Negative-ion LC-MS lipid profile of blue mussel (Mytilus edulis complex) testis

Testes of adult blue mussels from a Scottish farmed population were sampled from wild animals and from animals conditioned indoors at constant 8 °C or on a temperature ramp to 16 °C. The population is mainly M. edulis and M. edulis × M. galloprovincialis hybrids. In mussels the gonad lies within the mantle, so a mantle lobe was taken and sex was assigned by histology. Total lipid extracts were run by reversed-phase LC-MS in negative-ion mode, with lipids named by class and total chain composition.

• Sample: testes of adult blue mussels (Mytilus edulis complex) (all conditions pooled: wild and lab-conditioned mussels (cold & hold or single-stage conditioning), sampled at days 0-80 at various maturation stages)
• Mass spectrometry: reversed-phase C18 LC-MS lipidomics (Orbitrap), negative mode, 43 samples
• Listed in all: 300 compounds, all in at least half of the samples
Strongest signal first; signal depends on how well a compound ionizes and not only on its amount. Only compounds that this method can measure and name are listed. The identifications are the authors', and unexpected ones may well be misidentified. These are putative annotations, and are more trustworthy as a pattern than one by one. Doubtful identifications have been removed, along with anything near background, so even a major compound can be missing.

1. PC 36:5
2. PE O-38:6 or PE P-38:5
3. PC 38:6
4. CL 88:24
5. PE O-40:7 or PE P-40:6
6. PI 40:5
7. PI 40:6
8. PC 38:5
9. PE 38:5
10. PC 40:6
11. PE 36:5
12. PE 40:6
13. PS 40:6
14. PC 40:7
15. PS O-38:6 or PS P-38:5
16. PE O-38:3 or PE P-38:2
17. PS 40:4
18. PE O-38:5 or PE P-38:4
19. PE O-40:6 or PE P-40:5
20. PC O-38:6 or PC P-38:5
21. PE O-38:7 or PE P-38:6
22. PE 38:6
23. PS 42:5
24. CL 84:20
25. PC 42:7
26. PS O-40:3 or PS P-40:2
27. PE 40:7
28. PE O-40:3 or PE P-40:2
29. PE 37:5
30. PS O-40:6 or PS P-40:5
31. PS 38:5
32. PI 42:7
33. PC 34:2
34. PS O-38:2 or PS P-38:1
35. Cer 34:2
36. PI 38:5
37. Cer 36:3;O3
38. PI 38:4
39. PC 34:4
40. PS 38:6
41. PC 36:6
42. PC 36:2
43. PC 34:1
44. PS 39:6
45. PC 37:6
46. PE O-39:6 or PE P-39:5
47. PC 38:7
48. PE 36:4
49. PE 38:4
50. PE O-40:5 or PE P-40:4
51. PE O-40:8 or PE P-40:7
52. PE O-38:2 or PE P-38:1
53. PC 40:5
54. CerPE 36:3
55. PC 36:3
56. PE 42:7
57. PC O-36:6 or PC P-36:5
58. PE O-38:4 or PE P-38:3
59. CL 88:20
60. PS O-38:5 or PS P-38:4
61. PE O-36:5 or PE P-36:4
62. PC O-40:6 or PC P-40:5
63. PE 40:3
64. PE O-42:7 or PE P-42:6
65. CL 86:19
66. PE O-36:6 or PE P-36:5
67. PE O-37:5 or PE P-37:4
68. PE 40:5
69. PE O-37:3 or PE P-37:2
70. PC 38:4
71. PC 38:3
72. PC 42:8
73. PI 40:3
74. PS 40:5
75. PE O-42:4 or PE P-42:3
76. PE O-36:3 or PE P-36:2
77. PC O-40:7 or PC P-40:6
78. PS O-42:5 or PS P-42:4
79. PE 39:6
80. PS 42:6
81. PS O-38:3 or PS P-38:2
82. PC 42:6
83. PC 34:5
84. CL 86:20
85. PI 40:4
86. PS 40:7
87. PC O-36:4 or PC P-36:3
88. PC O-38:7 or PC P-38:6
89. PI 38:6
90. PI 40:7
91. CL 88:21
92. CL 84:19
93. CL 84:18
94. PC 32:0
95. CL 86:21
96. PE 39:5
97. PE O-36:2 or PE P-36:1
98. PE 36:3
99. PE 37:4
100. PI 39:5
101. PE 36:2
102. PI 36:5
103. PS O-42:7 or PS P-42:6
104. LPC 20:5
105. CL 80:17
106. PS 38:4
107. PC 40:3
108. LPC 22:6
109. PS 40:2
110. PE O-37:2 or PE P-37:1
111. PI O-38:4 or PI P-38:3
112. PC 40:8
113. PC 44:8
114. PC 42:11
115. PC 40:10
116. LPE 18:0
117. PE 38:3
118. PC O-38:3 or PC P-38:2
119. PC 32:2
120. PC 40:4
121. PE 41:7
122. PE 42:3
123. LPE O-18:1 or LPE P-18:0
124. PE 44:8
125. PI 36:4
126. PE O-36:4 or PE P-36:3
127. PE 42:6
128. PC O-34:2 or PC P-34:1
129. PC O-42:7 or PC P-42:6
130. PE 42:4
131. PE 35:5
132. PC O-32:1 or PC P-32:0
133. PE 37:6
134. PC O-34:4 or PC P-34:3
135. PS 38:2
136. PE 40:4
137. PI 37:5
138. CL 80:16
139. PC O-36:2 or PC P-36:1
140. PE O-41:7 or PE P-41:6
141. CerPE 35:2
142. CL 82:16
143. PC 40:2
144. PC 40:9
145. PE 36:6
146. PC 30:0
147. PC 38:8
148. PS 36:2
149. LPE 20:1
150. PC 37:2
151. LPC 20:2
152. PC O-34:3 or PC P-34:2
153. LPC 16:1
154. PE O-35:2 or PE P-35:1
155. PC O-40:5 or PC P-40:4
156. PS O-42:6 or PS P-42:5
157. PI O-38:5 or PI P-38:4
158. LPE 18:1
159. PI 42:5
160. PC O-32:0
161. PE 39:3
162. Cer 35:2;O3
163. PI 41:5
164. PS 42:1
165. PE 38:2
166. CerPE 34:3
167. LPE 20:5
168. LPE 22:6
169. PI 37:4
170. PG 34:1
171. PS O-42:4 or PS P-42:3
172. PC 33:2
173. CL 84:16
174. PE O-34:2 or PE P-34:1
175. CerPE 34:2
176. PC O-30:0
177. PE 34:1
178. CerPE 35:2;O2
179. PS 36:5
180. PC O-34:1 or PC P-34:0
181. PE O-37:4 or PE P-37:3
182. PE O-36:1 or PE P-36:0
183. PI 41:6
184. PC 34:0
185. PC O-38:2 or PC P-38:1
186. PE 38:7
187. PE O-41:4 or PE P-41:3
188. PE 34:5
189. PE O-39:2 or PE P-39:1
190. PE 40:8
191. LPI 20:1
192. PE 39:7
193. PE 40:2
194. PC 42:9
195. LPE 17:0
196. PC 42:10
197. PC 44:12
198. CerPE 34:1;O2
199. LPC 19:1
200. LPC 20:4
201. PC O-36:3 or PC P-36:2
202. LPC 22:5
203. LPE 20:2
204. PC 33:0
205. PI 42:8
206. CL 80:15
207. PC 42:4
208. HexCer 34:1;O2
209. PC 38:1
210. PC 31:0
211. PS 34:1
212. PC 32:3
213. PE 40:9
214. PC O-32:2 or PC P-32:1
215. PC O-40:8 or PC P-40:7
216. PC O-30:1 or PC P-30:0
217. PC O-36:1 or PC P-36:0
218. PS 36:3
219. PE 38:1
220. Cer 40:2
221. PI O-40:6 or PI P-40:5
222. LPC 18:2
223. CAEP 42:2
224. CerPE 36:2
225. PE 41:3
226. PC 32:4
227. LPS 22:6
228. LPC O-18:1 or LPC P-18:0
229. PA O-38:2 or PA P-38:1
230. LPE 20:0
231. PI 39:4
232. PE 38:8
233. PE 35:2
234. PC 38:9
235. PE 32:1
236. LPE O-18:2 or LPE P-18:1
237. PE O-34:5 or PE P-34:4
238. LPC O-16:1 or LPC P-16:0
239. CerPE 35:1
240. PS O-38:4 or PS P-38:3
241. LPE 20:4
242. LPC 22:2
243. CL 78:15
244. PA O-38:5
245. Cer 34:3;O3
246. PE O-34:1 or PE P-34:0
247. PS 42:2
248. LPE 19:0
249. PE O-34:3 or PE P-34:2
250. PI 42:3
251. PI 40:2
252. PE O-42:3 or PE P-42:2
253. CAEP 42:3
254. PE 37:2
255. PE O-35:3 or PE P-35:2
256. LPC O-18:0
257. Cer 37:2
258. PI 40:8
259. PE 40:10
260. PC 36:7
261. PC 28:0
262. PC O-40:4 or PC P-40:3
263. LPC O-17:0
264. PS 36:4
265. LPS 22:2
266. PC O-40:3 or PC P-40:2
267. PE 36:1
268. LPE 22:2
269. PI 40:10
270. LPC O-20:1 or LPC P-20:0
271. PE 44:11
272. LPC 20:3
273. LPE O-18:0
274. PC 44:9
275. PC 44:7
276. LPC 18:3
277. PI 40:9
278. PS O-42:3 or PS P-42:2
279. Cer 38:3;O3
280. PI 42:4
281. PC O-40:2 or PC P-40:1
282. PS 44:8
283. LPC 18:4
284. PA 44:7
285. PC O-31:0
286. CerPE 36:3;O3
287. PC 34:6
288. PC O-32:3 or PC P-32:2
289. PI 42:11
290. PI 36:3
291. HexCer 36:2;O2
292. PC O-39:2 or PC P-39:1
293. LPC 22:3
294. PI 38:7
295. PI 44:7
296. PC O-42:3 or PC P-42:2
297. PS O-42:2 or PS P-42:1
298. PI O-36:5 or PI P-36:4
299. Cer 38:2
300. PC O-38:1 or PC P-38:0

Polyunsaturated PC (36:5, 38:6), ether-linked PE and the cardiolipin CL 88:24 lead the list. Cardiolipin is a mitochondrial lipid, and that fits a tissue packed with developing sperm. PS and diacyl PE species with 20–22-carbon polyunsaturated chains are also well represented.